# Spiroindolone NITD246 versus DMSO in Plasmodium falciparum trophozoites

Magnet-purified P. falciparum 3D7 trophozoites inside human red blood cells were exposed for 2.5 hours either to NITD246 at ten times its IC50 or to DMSO. NITD246 belongs to the spiroindolones, fast-killing antimalarials that inhibit PfATP4, a plasma-membrane pump that keeps parasite sodium low. Drug action therefore disrupts ion homeostasis within minutes.

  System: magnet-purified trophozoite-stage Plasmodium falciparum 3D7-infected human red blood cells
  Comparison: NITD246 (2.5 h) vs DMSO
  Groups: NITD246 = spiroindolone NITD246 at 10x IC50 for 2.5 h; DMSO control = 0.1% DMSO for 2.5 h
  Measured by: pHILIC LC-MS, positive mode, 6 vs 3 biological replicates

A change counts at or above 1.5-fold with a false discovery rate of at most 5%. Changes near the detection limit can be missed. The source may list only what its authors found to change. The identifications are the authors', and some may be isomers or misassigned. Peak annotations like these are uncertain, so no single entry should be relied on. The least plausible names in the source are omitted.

Of 8 compounds compared, 2 were higher and 3 lower in “NITD246” than in “DMSO control”.

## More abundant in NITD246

| Molecule | Fold change | Same direction in | q |
| --- | --- | --- | --- |
| Choline | 4.9-fold | 6/6 | 4e-07 |
| Glycerophosphocholine | 3.4-fold | 6/6 | 0.002 |

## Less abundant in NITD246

| Compound | Fold change | Same direction in | q |
| --- | --- | --- | --- |
| Carbamoylaspartic acid | 5.7-fold | 6/6 | 9e-05 |
| ADP | 2.7-fold | 6/6 | 0.005 |
| AMP | 2.5-fold | 6/6 | 0.0005 |

Choline and glycerophosphocholine, both linked to phosphatidylcholine turnover, are higher after treatment. Carbamoyl-aspartate, an early pyrimidine-pathway intermediate, and the adenine nucleotides ADP and AMP are lower. The replicates are triplicate incubations from two independent experiments, not independent biological samples.